## TG 16:0_33:2

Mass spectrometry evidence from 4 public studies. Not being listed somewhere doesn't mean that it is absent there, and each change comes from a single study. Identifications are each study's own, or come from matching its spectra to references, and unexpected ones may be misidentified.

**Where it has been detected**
- blood serum (Homo sapiens)	1 study
- blood plasma (Homo sapiens)	1 study
- breast cancer cell lines (Homo sapiens)	1 study
- EO771 cells (Mus musculus)	1 study